# Apocholic acid

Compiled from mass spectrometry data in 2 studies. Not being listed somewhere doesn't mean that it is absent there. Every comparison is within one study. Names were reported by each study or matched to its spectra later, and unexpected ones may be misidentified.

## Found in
feces (Homo sapiens) [1 study]
blood serum (Homo sapiens) [1 study]
ileal contents (Rattus norvegicus) [1 study]